# Polar metabolites in venous whole blood of healthy elderly people (negative-mode HILIC LC-MS)

Fasting venous blood was drawn from healthy elderly volunteers living in Okinawa, Japan, and quenched at once in cold methanol, so the extract holds the contents of red cells as well as plasma. Polar metabolites were separated by hydrophilic-interaction chromatography and detected by Orbitrap mass spectrometry in negative ion mode, which favours acids, sugar phosphates and nucleotides. Only compounds confirmed with standards or fragmentation spectra were kept.

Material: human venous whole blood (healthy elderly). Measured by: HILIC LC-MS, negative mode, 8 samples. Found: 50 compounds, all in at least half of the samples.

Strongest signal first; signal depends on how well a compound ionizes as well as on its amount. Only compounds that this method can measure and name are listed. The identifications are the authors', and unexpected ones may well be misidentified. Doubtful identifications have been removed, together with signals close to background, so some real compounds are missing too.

| rank | metabolite |
| --- | --- |
| 1 | Diphosphoglyceric acid |
| 2 | Glutamic acid |
| 3 | Fructose 1,6-bisphosphate |
| 4 | Histidine |
| 5 | Leucine |
| 6 | Gluconic acid |
| 7 | GTP |
| 8 | 1,5-Anhydroglucitol |
| 9 | UMP |
| 10 | Aspartic acid |
| 11 | Isoleucine |
| 12 | Indoxyl sulfate |
| 13 | UDP-glucose |
| 14 | Creatine |
| 15 | UDP-N-acetylglucosamine |
| 16 | GDP-glucose |
| 17 | myo-Inositol |
| 18 | Valine |
| 19 | Glucose 6-phosphate |
| 20 | Pseudouridine |
| 21 | Ornithine |
| 22 | Citric acid |
| 23 | GDP |
| 24 | Phosphoglyceric acid |
| 25 | 2-Hydroxybutyric acid |
| 26 | Fructose 6-phosphate |
| 27 | Chenodeoxycholic acid |
| 28 | Glycerophosphoric acid |
| 29 | Glycerophosphoethanolamine |
| 30 | Citrulline |
| 31 | Phosphoethanolamine |
| 32 | Uridine |
| 33 | Malic acid |
| 34 | 6-Phosphogluconic acid |
| 35 | UTP |
| 36 | Sedoheptulose 7-phosphate |
| 37 | Glycochenodeoxycholic acid |
| 38 | Pentose phosphate |
| 39 | Xanthine |
| 40 | Citramalic acid |
| 41 | 3-Hydroxybutyric acid |
| 42 | CTP |
| 43 | Phosphoenolpyruvic acid |
| 44 | 2-Oxoglutaric acid |
| 45 | Succinic acid |
| 46 | UDP |
| 47 | Glyceric acid |
| 48 | N-Acetylaspartic acid |
| 49 | UDP-glucuronic acid |
| 50 | Quinolinic acid |

2,3-Bisphosphoglycerate, the red-cell regulator of haemoglobin oxygen affinity, leads the list by a wide margin, as expected when whole blood rather than plasma is extracted. Red-cell glycolytic intermediates, nucleotide sugars and nucleoside triphosphates such as GTP sit alongside plasma compounds like histidine, 1,5-anhydroglucitol and the gut-derived indoxyl sulfate.